# 3-Ureidopropionic acid

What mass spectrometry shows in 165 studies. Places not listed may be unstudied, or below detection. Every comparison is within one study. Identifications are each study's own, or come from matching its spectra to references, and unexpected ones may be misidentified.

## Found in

* blood serum (Mus musculus): 18 studies
* feces (Mus musculus): 15 studies
* blood plasma (Homo sapiens): 13 studies
* liver (Mus musculus): 12 studies
* feces (Homo sapiens): 11 studies
* blood serum (Homo sapiens): 7 studies
* urine (Homo sapiens): 5 studies
* blood plasma (Mus musculus): 5 studies
* blood plasma (Bos taurus): 4 studies
* cecal contents (Mus musculus): 4 studies
* heart (Mus musculus): 4 studies
* colon contents (Mus musculus): 3 studies
* gastrocnemius muscle (Mus musculus): 3 studies
* brain (Mus musculus): 3 studies
* blood serum (Sus scrofa): 3 studies
* head (Drosophila melanogaster): 2 studies
* cecal contents (Gallus gallus): 2 studies
* quadriceps muscle (Mus musculus): 2 studies
* cecal contents (Rattus norvegicus): 2 studies
* intestinal contents (Acrossocheilus fasciatus): 1 study
* leaf (Amaranthus caudatus): 1 study
* leaf (Amaranthus cruentus): 1 study
* leaf (Amaranthus hypochondriacus): 1 study
* whole body (Anopheles coluzzii with Plasmodium falciparum): 1 study
* embryo (Anopheles gambiae): 1 study
* abdomen (Apis mellifera): 1 study
* fruiting body (Auricularia heimuer): 1 study
* midgut (Bombyx mori): 1 study
* whole organism (Bombyx mori): 1 study
* rumen fluid (Bos grunniens): 1 study
* rumen fluid (Bos taurus): 1 study
* milk (Bos taurus): 1 study
* blood serum (Canis lupus familiaris): 1 study
* rumen fluid (Capra hircus): 1 study
* rectal contents (Capra hircus): 1 study
* feces (Capra hircus): 1 study
* root (Cucurbita pepo): 1 study
* intestinal contents (Cyprinus carpio): 1 study
* whole body (Drosophila melanogaster): 1 study
* cultured cells (Escherichia coli): 1 study
* feces (Felis catus): 1 study
* seminal plasma (Gallus gallus): 1 study
* jejunal contents (Gallus gallus): 1 study
* liver (Gallus gallus): 1 study
* cultured cells (Hannaella zeae): 1 study
* HEK293 cells (Homo sapiens): 1 study
* saliva (Homo sapiens): 1 study
* dried blood spot (Homo sapiens): 1 study
* bronchial epithelial lining fluid (Homo sapiens): 1 study
* nasal lavage fluid (Homo sapiens): 1 study
* sputum (Homo sapiens): 1 study
* Ramos cells (Homo sapiens): 1 study
* U2OS cells (Homo sapiens): 1 study
* skin (Homo sapiens): 1 study
* patient-derived xenograft tumor (Homo sapiens with Mus musculus): 1 study
* MDA-MB-231 cells (Homo sapiens): 1 study
* activated T cells (Homo sapiens): 1 study
* glioblastoma xenograft (Homo sapiens with Mus musculus): 1 study
* pancreas (Homo sapiens): 1 study
* Panc 10.05 cells (Homo sapiens): 1 study
* HepG2 cells (Homo sapiens): 1 study
* duodenal contents (Mus musculus): 1 study
* jejunal contents (Mus musculus): 1 study
* ileal contents (Mus musculus): 1 study
* feces (Mus musculus with Rhizopus microsporus): 1 study
* tumor-associated macrophages (Mus musculus): 1 study
* hippocampus (Mus musculus): 1 study
* intestinal contents (Mus musculus): 1 study
* colorectal tumor (Mus musculus): 1 study
* lung (Mus musculus): 1 study
* colonic contents (Mus musculus): 1 study
* stomach (Mus musculus): 1 study
* small intestinal content (Mus musculus): 1 study
* lens (Mus musculus): 1 study
* epididymal white adipose tissue (Mus musculus): 1 study
* skeletal muscle (Mus musculus): 1 study
* visceral white adipose tissue (Mus musculus): 1 study
* bone marrow-derived macrophages (Mus musculus): 1 study
* prostate (Mus musculus): 1 study
* placenta (Mus musculus): 1 study
* fetal serum (Mus musculus): 1 study
* cerebral cortex (Mus musculus): 1 study
* B cells (Mus musculus): 1 study
* striatum (Mus musculus): 1 study
* longissimus dorsi muscle (Oryctolagus cuniculus): 1 study
* abdominal aorta (Oryctolagus cuniculus): 1 study
* grain (Oryza sativa): 1 study
* rumen fluid (Ovis aries): 1 study
* feces (Ovis aries): 1 study
* longissimus dorsi muscle (Ovis aries): 1 study
* feces (Panthera tigris altaica): 1 study
* blood plasma (Rattus norvegicus): 1 study
* colon (Rattus norvegicus): 1 study
* blood serum (Rattus norvegicus): 1 study
* feces (Rattus norvegicus): 1 study
* kidney (Rattus norvegicus): 1 study
* urine (Rattus norvegicus): 1 study
* liver (Rattus norvegicus): 1 study
* intestine (Seriola dumerili): 1 study
* cervix (Sus scrofa): 1 study
* heart (Sus scrofa): 1 study
* feces (Taeniopygia guttata): 1 study

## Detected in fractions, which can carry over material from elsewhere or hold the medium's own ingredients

* HCE-T cells, culture medium (Homo sapiens): 1 study
* cultured cells, culture medium (Limosilactobacillus fermentum): 1 study
* cultured cells, culture medium (Streptomyces sp. HU2014): 1 study

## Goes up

* blood serum of 24-week-old FVB mice | high-fat diet vs control diet, both wild type | 2.5× (n=6)
* blood serum of 24-week-old FVB mice | high-fat diet vs control diet, both Hi-MYC | 2.3× (n=6)
* embryos laid by blood-fed Anopheles gambiae females | maternal AgTL2 knockdown vs dsGFP control, embryos at 36-38 h after laying | 4× (n=3)
* feces of mice | high-fat diet vs control diet | 4.4× (n=3)
* feces of gnotobiotic C57BL/6J mice | bacterial colonization vs germ-free, at 9 weeks | 8.8× (n=4)
* feces of gnotobiotic C57BL/6J mice | bacteria plus yeast colonization vs germ-free, at 9 weeks | 10× (n=4)
* hearts of 15-week-old male FVB mice | ErbB2 knock-in plus ERRα knockout vs wild type | 1.9× (n=8)
* kidney of Sprague-Dawley rats | podophyllotoxin (20 mg/kg/day) vs control | 2.2× (n=7)
* liver of C57BL/6 mice | high-fat high-sucrose diet vs low-fat low-sucrose diet | 2.3× (n=8)
* liver of C57BL/6 mice | postnatal day 56 vs postnatal day 21, vehicle-treated | 1.6× (n=6)
* lyophilized dairy products made from cow's milk | yogurt (fermented) vs non-fermented milk | 1.5× (n=5)
* dorsolateral prostate lobes of 24-week-old FVB mice | high-fat diet vs control diet, both wild type | 3.6× (n=6)
* quadriceps muscle of adult male C57BL/6NTac mice | clenbuterol (5 days) vs regular water, both overnight fasted | 2× (n=7)
* quadriceps muscle of adult male C57BL/6NTac mice | 30 min after i.p. glucose vs fasted, on regular water | 2× (n=7)
* human Ramos Burkitt lymphoma cells | BCR knockout vs wild type, untreated | 1.8× (n=4)
* human Ramos Burkitt lymphoma cells | BCR knockout vs wild type, both with oligomycin (1 µM overnight) | 2.2× (n=4)
* roots of Cucurbita pepo cv. Xinhu 105 seedlings | 200 mM NaCl vs water (1 day) | 3.3× (n=3)
* skeletal muscle of adult male C57BL/6J mice | high-fat diet vs standard diet, wild type | 1.6× (n=5)

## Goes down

* blood plasma of male BALB/c mice with experimental autoimmune myocarditis | metformin vs vehicle, day 14 of experimental autoimmune myocarditis | 1.8× (n=6)
* blood serum of adult male C57BL/6J mice | high-fat diet vs standard diet, NQO1 transgenic | 2.2× (n=5)
* feces of female C57BL/6J mice | antibiotic treatment vs untreated | 6× (n=8)
* heads of adult male Drosophila melanogaster (w1118CS) | high sugar diet (7 days) vs control diet, both refed with glucose | 2.2× (n=5)
* rumen fluid of male Hu lambs | L. salivarius KS1018 1.5 × 10^9 CFU/day (56 days) vs no probiotic | 12× (n=7)
* skin biopsies from the lower leg of older human adults | acute wound edge day 1 vs unwounded skin | 1.8× (n=13)
* skin biopsies from the lower leg of older human adults | acute wound edge day 7 vs unwounded skin | 2× (n=13)

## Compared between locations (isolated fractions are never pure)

* Mus musculus | colonic vs duodenal contents, control mice | 8.6× lower (n=6)